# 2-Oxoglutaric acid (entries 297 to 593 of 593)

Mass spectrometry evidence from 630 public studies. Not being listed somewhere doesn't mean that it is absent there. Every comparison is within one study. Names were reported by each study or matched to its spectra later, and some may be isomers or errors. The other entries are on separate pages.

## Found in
* visceral white adipose tissue (Mus musculus) — 1 study
* embryonic stem cells (Mus musculus) — 1 study
* prostate (Mus musculus) — 1 study
* fetal serum (Mus musculus) — 1 study
* induced renal tubular epithelial cells (Mus musculus) — 1 study
* macrophages (Mus musculus) — 1 study
* striatum (Mus musculus) — 1 study
* Hoxb8-ER immortalized myeloid progenitors (Mus musculus) — 1 study
* cultured cells (Mycobacterium tuberculosis) — 1 study
* leaf (Nicotiana benthamiana) — 1 study
* leaf (Nicotiana tabacum with Bacillus velezensis) — 1 study
* root (Nicotiana tabacum) — 1 study
* developing grain (Oryza sativa) — 1 study
* leaf (Oryza sativa) — 1 study
* grain (Oryza sativa) — 1 study
* leaf sheath (Oryza sativa) — 1 study
* seed (Oryza sativa) — 1 study
* blood plasma (Ovis aries) — 1 study
* blood serum (Ovis aries) — 1 study
* milk (Ovis aries) — 1 study
* root (Paeonia lactiflora) — 1 study
* feces (Panthera tigris altaica) — 1 study
* rhizome (Paris fargesii) — 1 study
* rhizome (Paris forrestii) — 1 study
* rhizome (Paris polyphylla) — 1 study
* rhizome (Paris polyphylla var. yunnanensis) — 1 study
* gill (Penaeus vannamei) — 1 study
* hepatopancreas (Penaeus vannamei) — 1 study
* mycelium (Penicillium italicum) — 1 study
* root (Peucedanum praeruptorum) — 1 study
* stem (Peucedanum praeruptorum) — 1 study
* leaf (Peucedanum praeruptorum) — 1 study
* flower (Peucedanum praeruptorum) — 1 study
* fruit (Peucedanum praeruptorum) — 1 study
* leaf (Pisum sativum) — 1 study
* fruiting body (Pleurotus geesteranus) — 1 study
* phloem (Populus tremula) — 1 study
* cambium (Populus tremula) — 1 study
* expanding xylem (Populus tremula) — 1 study
* mature xylem (Populus tremula) — 1 study
* root (Populus tremula × Populus tremuloides) — 1 study
* root (Populus x canescens) — 1 study
* root (Populus x canescens with Paxillus involutus) — 1 study
* root (Prunus mume with Prunus persica) — 1 study
* root (Prunus mume) — 1 study
* stem (Prunus mume) — 1 study
* stem (Prunus mume with Prunus persica) — 1 study
* cultured cells (Prymnesium polylepis) — 1 study
* cultured cells (Pseudomonas aeruginosa) — 1 study
* cecal content (Rattus norvegicus) — 1 study
* kidney (Rattus norvegicus) — 1 study
* myocardium (Rattus norvegicus) — 1 study
* trigeminal nucleus caudalis (Rattus norvegicus) — 1 study
* NRK-49F cells (Rattus norvegicus) — 1 study
* flower (Salix songarica) — 1 study
* leaf (Salix songarica) — 1 study
* gill (Scapharca subcrenata) — 1 study
* shoot (Secale cereale) — 1 study
* intestinal contents (Siniperca chuatsi) — 1 study
* leaf (Solanum habrochaites) — 1 study
* glandular trichome (Solanum habrochaites) — 1 study
* root tip (Solanum lycopersicum) — 1 study
* ovary (Solanum lycopersicum) — 1 study
* leaf (Solanum lycopersicum) — 1 study
* glandular trichome (Solanum lycopersicum) — 1 study
* leaf (Solanum tuberosum) — 1 study
* shoot (Solanum tuberosum) — 1 study
* cultured cells (Streptococcus pyogenes) — 1 study
* cultured cells (Streptomyces clavuligerus) — 1 study
* cultured cells (Streptomyces virginiae) — 1 study
* embryo (Strongylocentrotus purpuratus) — 1 study
* feces (Sus scrofa) — 1 study
* biceps femoris muscle (Sus scrofa) — 1 study
* cervix (Sus scrofa) — 1 study
* endometrium (Sus scrofa) — 1 study
* colon contents (Sus scrofa) — 1 study
* milk (Sus scrofa) — 1 study
* heart (Sus scrofa) — 1 study
* jejunal contents (Sus scrofa) — 1 study
* cultured cells (Synechococcus sp.) — 1 study
* pupa (Telenomus remus) — 1 study
* cultured cells (Tetraselmis chuii) — 1 study
* larva (Thitarodes xiaojinensis with Ophiocordyceps sinensis) — 1 study
* fruiting body (Tremella fuciformis) — 1 study
* spike (Triticum aestivum) — 1 study
* leaf (Triticum aestivum) — 1 study
* bloodstream form (Trypanosoma brucei) — 1 study
* cane (Vitis vinifera) — 1 study
* leaf (Vitis vinifera) — 1 study
* leaf (Withania somnifera) — 1 study
* leaf (Zea mays) — 1 study
* pasture forage (microbial community) — 1 study
* compost (microbial community) — 1 study
* forest soil (microbial community) — 1 study
* soil (microbial community with Glycine max) — 1 study
* enrichment culture (microbial community) — 1 study
* hindgut (microbial community with Apis mellifera) — 1 study
* rhizosphere soil (microbial community with Saposhnikovia divaricata) — 1 study
* compost (microbial community with Agaricus bisporus) — 1 study
* rhizosphere (microbial community with Nicotiana tabacum) — 1 study
* fermented vegetable (microbial community with Brassica napus with Allium chrysanthum) — 1 study
* kefir (microbial community with Bos taurus) — 1 study
* hot spring microbial mat (microbial community) — 1 study
* supragingival dental plaque (microbial community with Homo sapiens) — 1 study
* hindgut (microbial community with Bombus terrestris) — 1 study

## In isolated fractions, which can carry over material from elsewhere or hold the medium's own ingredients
* cultured cells, culture medium (Enterococcus faecium) — 2 studies
* cultured cells, culture medium (Pseudarthrobacter oxydans) — 2 studies
* root, root exudates (Achillea millefolium) — 1 study
* cultured cells, culture medium (Acinetobacter lwoffii) — 1 study
* cultured cells, culture medium (Akkermansia muciniphila) — 1 study
* cell suspension culture, soluble fraction (Arabidopsis thaliana) — 1 study
* leaf surface, surface wash (Arabidopsis thaliana) — 1 study
* cultured cells, culture medium (Aspergillus fumigatus) — 1 study
* cultured cells, culture medium (Bacillus subtilis) — 1 study
* duodenum, mucus (Camelus bactrianus) — 1 study
* jejunum, mucus (Camelus bactrianus) — 1 study
* ileum, mucus (Camelus bactrianus) — 1 study
* flower, culture medium (Dendrobium officinale) — 1 study
* cultured cells, culture medium (Enterococcus faecalis) — 1 study
* culture medium (Escherichia coli) — 1 study
* seawater, dissolved metabolites (Gorgonia ventalina) — 1 study
* blood plasma, extracellular vesicles (Homo sapiens) — 1 study
* Ect1/E6E7 cells, culture medium (Homo sapiens) — 1 study
* Ect1/E6E7 cells, culture medium (Homo sapiens with Acinetobacter lwoffii) — 1 study
* urine, extracellular vesicles (Homo sapiens) — 1 study
* red blood cells, erythrocytes (Homo sapiens) — 1 study
* HepaRG cells, culture medium (Homo sapiens) — 1 study
* hepatocytes, culture medium (Homo sapiens) — 1 study
* leaf, apoplast (Hordeum vulgare) — 1 study
* leaf, apoplast (Hordeum vulgare with Xanthomonas translucens) — 1 study
* cultured cells, culture medium (Lactiplantibacillus plantarum) — 1 study
* cultured cells, culture medium (Lactobacillus plantarum) — 1 study
* cultured cells, culture medium (Limosilactobacillus fermentum) — 1 study
* cultured cells, culture medium (Morganella morganii) — 1 study
* MSIE cells, culture medium (Mus musculus) — 1 study
* mammary gland, culture medium (Mus musculus) — 1 study
* root, root exudates (Musa acuminata) — 1 study
* seawater, dissolved metabolites (Plexaura homomalla) — 1 study
* seawater, dissolved metabolites (Porites astreoides) — 1 study
* cultured cells, culture medium (Proteus mirabilis) — 1 study
* cultured cells, culture medium (Providencia stuartii) — 1 study
* seawater, dissolved metabolites (Pseudodiploria strigosa) — 1 study
* seawater, dissolved metabolites (Ramicrusta textilis) — 1 study
* cultured cells, culture medium (Saccharomyces cerevisiae) — 1 study
* seawater, dissolved metabolites (Siderastrea siderea) — 1 study
* cultured cells, culture medium (Sphingomonas montis) — 1 study
* cultured cells, culture medium (Staphylococcus epidermidis) — 1 study
* cultured cells, culture medium (Streptomyces sp. HU2014) — 1 study
* cultured cells, culture medium (Trypanosoma congolense) — 1 study
* culture medium (Trypanosoma congolense) — 1 study
* seawater, dissolved metabolites (microbial community) — 1 study
* biological soil crust, soil water (microbial community) — 1 study

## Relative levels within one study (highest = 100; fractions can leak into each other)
* Camelus bactrianus: ileum mucus 100, jejunum mucus 91, duodenum mucus 22

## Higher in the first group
* surgically resected human ascending aorta tissue | thoracic aortic aneurysm vs non-diseased aorta | 1.6-fold (n=21)
* whole blood of healthy young human volunteers | 34 h vs 10 h fasting | 4.5-fold (n=4)
* whole blood of healthy young human volunteers | 58 h vs 10 h fasting | 8.8-fold (n=4)
* EDTA blood plasma of adults | acute GvHD onset vs no GvHD, both after allogeneic stem cell transplant | 1.7-fold (n=12)
* EDTA blood plasma of adults | transplant recipients at acute GvHD onset vs healthy sibling donors | 1.5-fold (n=12)
* blood plasma of healthy young human volunteers | 58 h vs 10 h fasting | 7.8-fold (n=4)
* serum of mice | gefitinib vs untreated, in NSCLC model | 2.9-fold (n=8)
* cultured bloodstream-form Trypanosoma brucei Lister 427 cells | acoziborole-resistant (drug withdrawn 48 h) vs wild type, both without drug | 2-fold (n=4)
* bone marrow-derived macrophages from male C57BL/6 mice, differentiated with L929-conditioned medium | LPS (6 h) vs unstimulated | 3.1-fold (n=4)
* bone marrow-derived macrophages from male C57BL/6 mice, differentiated with L929-conditioned medium | LPS (6 h) vs none, both IFN-γ-primed | 2.4-fold (n=4)
* cecal contents of mice | intestinal Muc2 knockout vs wild type, both with cerulein-induced acute pancreatitis | 1.8-fold (n=5)
* Chlamydomonas reinhardtii cells | vip1-1 mutant vs wild type, normal light | 1.8-fold (n=4)
* Candida glabrata cells cultured in DMEM for 3 h | ASN2 deletion vs wild type | 4.5-fold (n=6)
* LB broth culture supernatant for Sphingomonas paucimobilis | Sphingomonas paucimobilis-conditioned vs uninoculated LB medium | 2.9-fold (n=3)
* Staphylococcus aureus strain BPH2819 cells | human serum vs RPMI medium | 19-fold (n=6)
* culture supernatant of Saccharomyces cerevisiae CEN.PK strains grown in glucose minimal medium | engineered fumarate producer (with glycine) vs wild type | 3.5-fold (n=3)
* culture supernatant of Saccharomyces cerevisiae CEN.PK strains grown in glucose minimal medium | engineered succinate producer (with glycine) vs wild type | 3.3-fold (n=3)
* culture supernatant of Saccharomyces cerevisiae CEN.PK strains grown in glucose minimal medium | evolved (no glycine) vs parental fumarate producer (with glycine) | 3.9-fold (n=3)
* culture supernatant of Saccharomyces cerevisiae CEN.PK strains grown in glucose minimal medium | evolved (no glycine) vs parental malate producer (with glycine) | 4.3-fold (n=3)
* cells of Klebsiella pneumoniae clinical isolate KPC2 vs cells of Klebsiella pneumoniae clinical isolate AJ218 | strain KPC2 vs strain AJ218, both in RPMI 1640 medium | 3.5-fold (n=6)
* cells of Streptococcus pyogenes strain PS006 (M28) | pooled human serum vs RPMI 1640 medium | 6-fold (n=6)
* Streptococcus pneumoniae D39 cells grown in chemically defined medium | manganese stress vs untreated | 32-fold (n=6)
* Streptococcus pneumoniae D39 cells grown in chemically defined medium | spxB mutant vs wild type | 3.5-fold (n=6)
* Streptococcus pneumoniae D39 cells grown in chemically defined medium | spxB lctO double mutant vs wild type | 13-fold (n=6)
* Escherichia coli K-12 cells grown in shake flasks | fumarate vs glucose as carbon source | 2.6-fold (n=3)
* Escherichia coli K-12 cells grown in shake flasks | glycerol vs glucose as carbon source | 1.6-fold (n=3)
* Escherichia coli K-12 cells grown in shake flasks | pyruvate vs glucose as carbon source | 2.4-fold (n=3)
* Escherichia coli K-12 cells grown in shake flasks | succinate vs glucose as carbon source | 4.6-fold (n=3)
* Escherichia coli K-12 cells grown in shake flasks | xylose vs glucose as carbon source | 1.5-fold (n=3)
* Staphylococcus aureus RN4220 cells grown 5 h in basic medium | adapted citZ mutant vs initial transformant, both carrying pD4-19 | 2.3-fold (n=3)
* wild-type Schizosaccharomyces pombe 972 h- cells grown in EMM2 medium | 15 min nitrogen starvation vs before starvation | 17-fold (n=3)
* wild-type Schizosaccharomyces pombe 972 h- cells grown in EMM2 medium | 30 min nitrogen starvation vs before starvation | 35-fold (n=3)
* wild-type Schizosaccharomyces pombe 972 h- cells grown in EMM2 medium | 60 min nitrogen starvation vs before starvation | 28-fold (n=3)
* definitive endoderm cells differentiated from human pluripotent stem cells vs human pluripotent stem cells | definitive endoderm vs pluripotent stem cells, wild type | 6.2-fold (n=8)
* dehulled developing grains from superior spikelets of field-grown rice | elevated temperature vs ambient, superior spikelets at 30 days after flowering | 1.7-fold (n=6)
* primed human embryonic stem cells carrying doxycycline-inducible CRISPRi against OGDH | OGDH CRISPRi knockdown (doxycycline 4 days) vs uninduced | 2.9-fold (n=6)
* epididymal white adipose tissue of adult male C57BL/6J mice | high-fat diet vs standard diet, wild type | 4.5-fold (n=5)
* human feces | inflammatory bowel disease vs healthy controls | 11-fold (n=43)
* forewings of adult Lycorma delicatula spotted lanternflies | blue vs brown forewing form | 3.4-fold (n=6)
* human HAP1 cells | NAT16 re-expression vs mock, in NAT16 knockout cells | 1.5-fold (n=5)
* heads of adult male Drosophila melanogaster (w1118CS) | high sugar diet (7 days) vs control diet, both refed with glucose | 2.8-fold (n=5)
* mouse immortalized bone marrow-derived macrophages (iBMDM) | 200 µM KMV vs DMEM control, 2 h | 1.9-fold (n=3)
* mouse immortalized bone marrow-derived macrophages (iBMDM) | 200 µM KIC vs DMEM control, 2 h | 2.2-fold (n=4)
* immortalized mouse J2 macrophages | cowpox virus infection (MOI 0.5, 24 h) vs uninfected | 1.6-fold (n=6)
* whey of UHT cow milk fermented with kefir grains at 25 °C | 12 h kefir fermentation vs unfermented milk (0 h) | 2.1-fold (n=4)
* Epimedium brevicornu leaf material for solid-state fermentation | after vs before solid-state fermentation with Aspergillus cristatus | 1.6-fold (n=3)
* leaves of 5-week-old Arabidopsis thaliana plants (Col-0 background) | P. syringae DC3000 vs mock (24 h), med25 mutant | 1.5-fold (n=4)
* leaves of 5-week-old Arabidopsis thaliana plants (Col-0 background) | P. syringae DC3000 vs mock (24 h), cdk8 mutant | 1.6-fold (n=4)
* liver of adult male C57BL/6J mice | high-fat diet vs standard diet, wild type | 1.7-fold (n=5)
* lyophilized dairy products made from cow's milk | yogurt (fermented) vs non-fermented milk | 2.1-fold (n=5)
* ovaries of Solanum lycopersicum cv. Micro-Tom plants | pollinated vs unpollinated, 4 days after anthesis, wild type | 2.1-fold (n=6)
* ovaries of Solanum lycopersicum cv. Micro-Tom plants | procera mutant vs wild type, unpollinated, 2 days after anthesis | 1.8-fold (n=6)
* ovaries of Solanum lycopersicum cv. Micro-Tom plants | procera mutant vs wild type, unpollinated, 4 days after anthesis | 2.6-fold (n=6)
* dorsolateral prostate lobes of 24-week-old FVB mice | Hi-MYC vs wild type, both on control diet | 1.6-fold (n=6)
* red blood cells separated from blood of healthy young human volunteers | 58 h vs 10 h fasting | 5.5-fold (n=4)
* roots of Nicotiana tabacum plants grown in rhizoboxes | chemical plus bio-organic fertilizer vs chemical fertilizer alone | 3.1-fold (n=3)
* roots of Nicotiana tabacum plants grown in rhizoboxes | chemical plus organic fertilizer vs chemical fertilizer alone | 3.4-fold (n=3)
* roots of Glycine max plants at 85 days | high-protein low-oil substitution line vs Suinong14 | 2.9-fold (n=6)
* non-dormant imbibed seeds of Arabidopsis thaliana | 27 h vs 15 h imbibition, Cvi seeds | 2.2-fold (n=3)
* mature grains of Amaranthus cruentus | cultivar Hopi Red Dye vs Golden Giant | 1.7-fold (n=3)
* skeletal muscle of adult male C57BL/6J mice | high-fat diet vs standard diet, NQO1 transgenic | 2.6-fold (n=5)
* skin biopsies from the lower leg of older human adults | acute wound edge day 7 vs unwounded skin | 1.9-fold (n=13)
* skin biopsies from the lower leg of older human adults | chronic venous ulcer edge vs unwounded skin | 1.7-fold (n=9)
* infusions of Gougunao green tea made from Camellia sinensis leaves | mechanical–manual hybrid vs fully mechanical fixation | 1.7-fold (n=3)
* culture supernatant of human THP-1 monocytic cells | live G. vaginalis vs untreated | 1.5-fold (n=3)
* tubers of greenhouse-grown diploid potato lines | late-maturing CE3027 vs early-maturing CE3130, both not grafted | 1.8-fold (n=5)
* visceral white adipose tissue of adult male C57BL/6J mice | high-fat diet vs standard diet, wild type | 3.8-fold (n=5)
* visceral white adipose tissue of adult male C57BL/6J mice | high-fat diet vs standard diet, NQO1 transgenic | 3.6-fold (n=5)
* bodies (thorax and abdomen) of adult male Drosophila melanogaster (w1118CS) | high sugar diet (7 days) vs control diet, both refed with glucose | 8-fold (n=5)

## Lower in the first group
* blood plasma of male BALB/c mice with experimental autoimmune myocarditis | metformin vs vehicle, day 14 of experimental autoimmune myocarditis | 2.6-fold (n=6)
* blood serum of mice | control purified diet vs chow, at baseline (0 h) | 1.6-fold (n=5)
* serum of mice | gefitinib plus LGG vs gefitinib alone, in NSCLC model | 1.9-fold (n=8)
* serum of male C57BL/6 mice | intratracheal LPS (8 h) vs saline | 1.9-fold (n=5)
* blood serum of 87-week-old female C57BL/6J mice | calorie restriction (fasted overnight) vs ad libitum feeding (not fasted) | 1.6-fold (n=8)
* blood serum of 87-week-old female C57BL/6J mice | 8 h time-restricted feeding (fasted overnight) vs ad libitum feeding (not fasted) | 1.6-fold (n=7)
* cecal contents of male C57BL/6J mice | high-fat diet vs normal chow, both under normal light/dark cycle | 46-fold (n=6)
* human ciPTEC-14.4 conditionally immortalized proximal tubule epithelial cells | serum-free medium (24 h) vs serum-containing medium | 1.5-fold (n=6)
* human ciPTEC-14.4 conditionally immortalized proximal tubule epithelial cells | antimycin A plus 2-deoxy-D-glucose (24 h, normoxia) vs serum-free vehicle | 2.6-fold (n=3)
* Chlamydomonas reinhardtii cells | 14-day nutrient starvation vs 24 h growth, wild type | 2.7-fold (n=5)
* Chlamydomonas reinhardtii cells | 14-day nutrient starvation vs 24 h growth, vip1-1 mutant | 6.6-fold (n=5)
* Chlamydomonas reinhardtii cells | vip1-1 mutant vs wild type, both after 14-day nutrient starvation | 1.8-fold (n=5)
* Mycobacterium tuberculosis mc2 6206 (avirulent H37Rv ΔpanCD ΔleuCD) cells grown in 7H9 medium | isoniazid-resistant katG mutant vs drug-susceptible parent | 1.9-fold (n=6)
* brain heart infusion broth culture medium of Fusobacterium mortiferum ATCC 25557 | broth after Fusobacterium mortiferum growth vs uninoculated broth | 4.5-fold (n=4)
* Candida glabrata cells incubated in DMEM | ASN2 deletion vs wild type, both 3 h in DMEM | 1.7-fold (n=6)
* Chlamydomonas reinhardtii cells | high light vs normal light, vip1-1 mutant | 1.9-fold (n=4)
* Candida glabrata cells cultured in DMEM for 3 h | 1 mM L-asparagine vs unsupplemented, both ASN2 deletion | 2.8-fold (n=6)
* cells of the clinical Escherichia coli isolate MS14387 | pooled human serum vs RPMI medium (2 h) | 2.3-fold (n=5)
* cells of Streptococcus pyogenes strain SP444 (M4) | pooled human serum vs RPMI 1640 medium | 13-fold (n=6)
* Escherichia coli K-12 cells grown in shake flasks | stationary phase (1 d) vs exponential phase, on glucose | 1.7-fold (n=3)
* cells of clinical Acinetobacter baumannii isolates grown in LB medium to OD600 1.0 | low-virulent vs high-virulent clinical strains | 2.8-fold (n=10)
* dehulled developing grains from inferior spikelets of field-grown rice | elevated temperature vs ambient, inferior spikelets at 15 days after flowering | 2.1-fold (n=6)
* dehulled developing grains from superior spikelets of field-grown rice | elevated temperature vs ambient, superior spikelets at 15 days after flowering | 2.6-fold (n=6)
* embryos laid by blood-fed Anopheles gambiae females | maternal AgTL2 knockdown vs dsGFP control, embryos at 36-38 h after laying | 8.2-fold (n=3)
* feces of female C57BL/6J mice | oral live C. muridarum vs SPG control, day 7 | 3.8-fold (n=6)
* feces of female C57BL/6J mice | live vs heat-inactivated oral C. muridarum, day 7 | 2.5-fold (n=6)
* feces of mice | non-absorbable antibiotics vs saline, both after total lung irradiation | 10-fold (n=6)
* feces of adult C57BL/6J mice | DSS-induced colitis vs untreated control | 1.5-fold (n=8)
* feces of mice | high-fat diet vs control diet | 2.3-fold (n=3)
* feces of male BALB/c mice | sulfasalazine 500 mg/kg vs vehicle, both with 3% DSS colitis | 3.9-fold (n=8)
* feces of female C57BL/6J mice | antibiotic treatment vs untreated | 3-fold (n=8)
* Huang Suan fermented vegetable made from young rapeseed pods and Allium chrysanthum | fermentation day 5 vs day 0 | 30-fold (n=3)
* Huang Suan fermented vegetable made from young rapeseed pods and Allium chrysanthum | fermentation day 10 vs day 0 | 47-fold (n=3)
* Huang Suan fermented vegetable made from young rapeseed pods and Allium chrysanthum | fermentation day 15 vs day 0 | 46-fold (n=3)
* Huang Suan fermented vegetable made from young rapeseed pods and Allium chrysanthum | fermentation day 20 vs day 0 | 40-fold (n=3)
* fruit of Solanum lycopersicum cv. Ailsa Craig plants | nor mutant vs wild type, 54 days post-anthesis | 11-fold (n=3)
* mature unmilled grains of Asian rice (Oryza sativa) varieties | black rice varieties vs brown rice varieties | 2.1-fold (n=4)
* mature unmilled grains of Asian rice (Oryza sativa) varieties | black rice varieties vs red rice varieties | 1.6-fold (n=24)
* human HAP1 cells | NAT16 overexpression vs mock, in wild-type cells | 1.9-fold (n=5)
* human HCCLM3 hepatocellular carcinoma cells | RIOK1 knockout vs control | 2.3-fold (n=5)
* left ventricular myocardium of male C57BL/6J mice | myocardial ischemia-reperfusion (infarct border zone) vs sham | 1.7-fold (n=8)
* hindguts of gnotobiotic Apis mellifera carnica worker bees | colonized with full BeeCom vs microbiota-deprived | 2.2-fold (n=10)
* kidney of Sprague-Dawley rats | podophyllotoxin (20 mg/kg/day) vs control | 2.8-fold (n=7)
* leaves of wild soybean (Glycine soja) seedlings | low potassium (2 weeks) vs normal potassium, ecotype GS1 | 1.6-fold (n=4)
* leaves of wild soybean (Glycine soja) seedlings | ecotype GS2 vs ecotype GS1, both with normal potassium | 3.7-fold (n=4)
* leaves of wild soybean (Glycine soja) seedlings | ecotype GS2 vs ecotype GS1, both under low potassium stress | 1.8-fold (n=4)
* leaves of field-grown rice during grain filling | 30 vs 15 days after flowering, ambient temperature | 2.7-fold (n=6)
* leaves of field-grown Vitis vinifera 'Malvasia Fina' vines | esca scorched leaves vs healthy vines | 1.7-fold (n=6)
* leaves of field-grown Vitis vinifera 'Malvasia Fina' vines | esca scorched vs chlorotic leaves | 1.7-fold (n=6)
* youngest fully developed leaves of pea (Pisum sativum cv. Finale) plants grown under phosphate deficiency | 56 days (pod filling) vs 42 days (flowering), uninoculated | 2.2-fold (n=6)
* 3D organoids grown from primary mammary epithelial cells of TetO-cMYC/TetO-Neu/MMTV-rtTA mice | tumor (oncogenes induced) vs normal (never induced) | 2.9-fold (n=13)
* human Ramos Burkitt lymphoma cells | BCR knockout vs wild type, both with oligomycin (1 µM overnight) | 2.1-fold (n=4)
* root graft interface of Prunus mume 'Longyan' grafted plants | Prunus mume rootstock vs Prunus persica rootstock | 3.3-fold (n=6)
* roots of soybean (Glycine max) plants | salt stress vs untreated | 2.3-fold (n=4)
* roots of Paeonia lactiflora (white peony) plants | fourth vs first sampling (60 days later), tea intercropping | 3.1-fold (n=3)
* roots of potted hybrid aspen (Populus tremula × P. tremuloides) plants | prolonged 150 mM NaCl vs water, prr7-5 RNAi line | 2-fold (n=4)
* whole 11-day-old Arabidopsis thaliana seedlings grown on agar plates | arr1,10,12 triple mutant vs wild type, without NaCl | 2.7-fold (n=3)
* whole 11-day-old Arabidopsis thaliana seedlings grown on agar plates | ahp2,3,5 triple mutant vs wild type, both 200 mM NaCl for 24 h | 1.6-fold (n=3)
* whole 11-day-old Arabidopsis thaliana seedlings grown on agar plates | arr1,10,12 triple mutant vs wild type, both 200 mM NaCl for 24 h | 3.8-fold (n=3)
* whole 11-day-old Arabidopsis thaliana Col-0 seedlings grown on agar plates | heat 45 °C for 5 h vs unstressed control | 2.9-fold (n=3)
* whole 11-day-old Arabidopsis thaliana Col-0 seedlings grown on agar plates | primed heat (38 °C then 45 °C) vs unstressed control | 2.9-fold (n=3)
* whole 11-day-old Arabidopsis thaliana Col-0 seedlings grown on agar plates | water deficit (2 h air desiccation) vs unstressed control | 2.1-fold (n=3)
* whole 11-day-old Arabidopsis thaliana Col-0 seedlings grown on agar plates | 2-day recovery after heat vs unstressed control | 5.6-fold (n=3)
* shoots of 4-week-old soil-grown Arabidopsis thaliana plants | 6 days of water withholding vs well watered, bri1 bak1 brl1 brl3 quadruple mutant | 1.7-fold (n=5)
* shoots of hydroponically grown peanut (Arachis hypogaea cv. Luhua 14) seedlings | salt stress then 3-day recovery vs no salt | 1.5-fold (n=6)
* Toxoplasma gondii RH tachyzoites grown in human foreskin fibroblasts and harvested at room temperature | Kelch13/EPS15/PPG1 triple knockdown vs parental TIR1, both 36 h auxin | 2.2-fold (n=5)
* tempe made from Glycine max soybeans fermented with a Rhizopus starter | sonication 15 min at 20 °C vs no sonication | 1.5-fold (n=3)
* tempe made from Glycine max soybeans fermented with a Rhizopus starter | sonication 45 min at 20 °C vs no sonication | 1.7-fold (n=3)
* bodies (thorax and abdomen) of adult male Drosophila melanogaster (w1118CS) | refed with glucose (1 h) vs fasted, on control diet | 3.5-fold (n=5)

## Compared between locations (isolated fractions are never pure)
* Camelus bactrianus mucus | ileal vs duodenal Peyer's patches | 4.5-fold higher (n=6)
* Homo sapiens | red blood cells vs plasma, after 10 h fasting | 1.5-fold lower (n=4)
* Peucedanum praeruptorum | root vs leaf, vegetative stage | 3.6-fold lower (n=3)
* Solanum lycopersicum | root tip vs leaf, control plants | 12-fold higher (n=6)
* Kalanchoe fedtschenkoi | root tip vs mature leaf | 2.9-fold lower (n=3)
* Kalanchoe fedtschenkoi | stem vs mature leaf | 37-fold lower (n=3)